# 2-Hydroxydecanoic acid

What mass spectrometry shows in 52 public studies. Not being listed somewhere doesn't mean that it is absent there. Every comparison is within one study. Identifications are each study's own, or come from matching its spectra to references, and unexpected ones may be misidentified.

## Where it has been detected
  blood plasma (Homo sapiens); 13 studies
  blood serum (Homo sapiens); 7 studies
  blood serum (Mus musculus); 7 studies
  feces (Homo sapiens); 4 studies
  liver (Mus musculus); 3 studies
  brain (Mus musculus); 2 studies
  leaf (Arabidopsis thaliana); 1 study
  leaf (Arabidopsis thaliana with Pseudomonas syringae); 1 study
  head (Drosophila melanogaster); 1 study
  whole body (Drosophila melanogaster); 1 study
  feces (Felis catus); 1 study
  colostrum (Homo sapiens); 1 study
  bronchial epithelial lining fluid (Homo sapiens); 1 study
  nasal lavage fluid (Homo sapiens); 1 study
  sputum (Homo sapiens); 1 study
  breast milk (Homo sapiens); 1 study
  PC-3M cells (Homo sapiens); 1 study
  skin (Homo sapiens); 1 study
  patient-derived xenograft tumor (Homo sapiens with Mus musculus); 1 study
  breast tumor (Homo sapiens); 1 study
  glioblastoma xenograft (Homo sapiens with Mus musculus); 1 study
  pancreas (Homo sapiens); 1 study
  ISE6 cells (Ixodes scapularis); 1 study
  ISE6 cells (Ixodes scapularis with Rickettsia buchneri); 1 study
  brown adipocytes (Mus musculus); 1 study
  blood plasma (Mus musculus); 1 study
  epididymal white adipose tissue (Mus musculus); 1 study
  skeletal muscle (Mus musculus); 1 study
  visceral white adipose tissue (Mus musculus); 1 study
  placenta (Mus musculus); 1 study
  fetal serum (Mus musculus); 1 study
  cecal contents (Mus musculus); 1 study
  striatum (Mus musculus); 1 study
  heart (Mus musculus); 1 study
  quadriceps muscle (Mus musculus); 1 study
  feces (Mus musculus); 1 study
  cecal content (Rattus norvegicus); 1 study
  blood serum (Rattus norvegicus); 1 study
  blood serum (Sus scrofa); 1 study
  heart (Sus scrofa); 1 study
  supragingival dental plaque (microbial community with Homo sapiens); 1 study

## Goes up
  high-fat diet vs standard diet, wild type, in blood serum of adult male C57BL/6J mice: 3.7x (n=4)
  high-fat diet vs standard diet, NQO1 transgenic, in blood serum of adult male C57BL/6J mice: 2.1x (n=5)
  high-fat diet vs standard diet, wild type, in skeletal muscle of adult male C57BL/6J mice: 1.9x (n=5)
  high-fat diet vs standard diet, NQO1 transgenic, in skeletal muscle of adult male C57BL/6J mice: 2.2x (n=5)

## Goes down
  acute GVHD onset vs no GVHD (day 90), allogeneic stem cell transplant recipients, in human EDTA blood plasma from adults in HLA-identical sibling stem cell transplant pairs: 1.7x (n=26)
  transplant recipients at acute GVHD onset vs healthy sibling donors, in human EDTA blood plasma from adults in HLA-identical sibling stem cell transplant pairs: 2x (n=26)
  ERRα knockout vs wild type, in hearts of 15-week-old male FVB mice: 1.8x (n=8)
  ErbB2 knock-in plus ERRα knockout vs wild type, in hearts of 15-week-old male FVB mice: 1.9x (n=8)
  ErbB2 knock-in plus ERRα knockout vs ErbB2 knock-in alone, in hearts of 15-week-old male FVB mice: 1.7x (n=8)
  KMT9α siRNA knockdown vs control siRNA (72 h), in human PC-3M prostate cancer cells: 2.6x (n=6)